Metabolites in embryonic day 15 skin of Yulin black duck (negative-mode LC-MS)

Skin was taken from female embryos of the Yulin black duck, a black-skinned breed of domestic duck (Anas platyrhynchos), on day 15 of incubation. Duck eggs take about four weeks to hatch, so this is mid-incubation, when the skin and feather follicles are still forming. Small molecules were extracted in aqueous methanol and measured by untargeted reversed-phase LC-MS in negative ion mode.

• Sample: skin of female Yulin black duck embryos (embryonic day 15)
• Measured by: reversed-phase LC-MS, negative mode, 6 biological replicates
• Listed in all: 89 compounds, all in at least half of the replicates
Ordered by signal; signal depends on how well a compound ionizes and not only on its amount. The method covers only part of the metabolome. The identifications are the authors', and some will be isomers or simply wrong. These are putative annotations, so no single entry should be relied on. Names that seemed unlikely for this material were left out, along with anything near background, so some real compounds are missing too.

Arachidonic acid; FA 22:5; Docosapentaenoic acid; Docosahexaenoic acid; PI 38:4; FA 16:1; FA 20:3; Phenylalanine; FA 20:2; Glutamic acid; LPC 16:0; Isocitric acid; LPE 18:0; Citric acid; PI 36:4; LPC 18:1; Heptadecanoic acid; FA 18:3; Tryptophan; Cytidine; LPE 16:0; Glutamine.
3-Hydroxybutyric acid; Serine; Phosphoethanolamine; Guanosine; LPC 18:0; alpha-D-Glucose; Lauric acid; Ribose; Stearic acid; Histidine; FA 20:1; LPE 20:4; Pantothenic acid; 3-Hydroxy-3-methylglutaric acid; LPE 18:1; LPE 22:5; Glycine; 2-Oxobutanoic acid; Pyroglutamic acid; Uridine; PC 16:0_18:1; PS 40:6.
PC 34:1; LPC 20:4; PI 18:0_22:6; PI 18:0_22:5; N-Acetylneuraminic acid; Glyceric acid; PS 38:4; PE 16:0_18:1; PS 36:1; PC 36:2; PE 38:4; 3-Hydroxyisovaleric acid; 2-Oxoglutaric acid; UDP-N-acetylglucosamine; 3-Phosphoglyceric acid; PE P-18:0_20:4; N-Acetylglucosamine; LPE 22:4; PC 36:4; UDP-glucose; PE 16:0_20:4; 2-Aminoadipic acid.
LPC O-16:0; PE 18:1_18:1; PC 34:2; Phosphoenolpyruvic acid; PE P-18:0/20:4; LPC 22:5; LPC 16:1; PC 16:0_18:2; PE 18:0_20:4; LPC 18:2; LPC 22:6; Tyrosine; LPE 18:2; LPI 18:0; Cholesterol sulfate; 4-Hydroxyphenyllactic acid; 6-Phosphogluconic acid; Cer 34:1;O2; 2'-Deoxyinosine; gamma-Glu-Leu; GMP; Kynurenine.
Deoxyguanosine.

Free polyunsaturated fatty acids lead the list, with arachidonic acid and 22:5 species first, followed by docosahexaenoic acid and phosphatidylinositol 38:4. Free fatty acids ionize readily in negative mode, so their rank reflects detectability as well as amount. FA 22:5 and docosapentaenoic acid appear as separate entries and may be isomers or duplicate annotations of one compound.